Deoxynivalenol versus water on spikelets of the wheat line CM (Triticum aestivum) after 96 h

Deoxynivalenol (DON), the main trichothecene toxin of Fusarium graminearum, inhibits eukaryotic protein synthesis and acts as a virulence factor in Fusarium head blight. Ten central spikelets of flowering ears of the resistant parent line CM received 1 mg DON in total, or water as a mock. The treated ear section, including rachis, chaff and florets, was collected four days later and profiled by GC-MS for primary metabolites.

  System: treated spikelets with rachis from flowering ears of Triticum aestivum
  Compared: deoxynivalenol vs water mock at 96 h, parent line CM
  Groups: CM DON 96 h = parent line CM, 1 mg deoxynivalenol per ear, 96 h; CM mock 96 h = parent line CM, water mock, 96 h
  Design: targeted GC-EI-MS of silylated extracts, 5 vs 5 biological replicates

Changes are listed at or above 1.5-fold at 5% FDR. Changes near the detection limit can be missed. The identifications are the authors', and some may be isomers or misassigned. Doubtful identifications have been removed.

Of 49 compounds tested, 2 were higher and 1 lower in “CM DON 96 h” than in “CM mock 96 h”.

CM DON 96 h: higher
myo-Inositol: 1.7×; Putrescine: 1.7×.

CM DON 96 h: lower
Urea: 2.3×.

Four days after treatment, myo-inositol and putrescine are higher and urea is lower. The sample mixes chaff, rachis and florets, so changes confined to one tissue are diluted.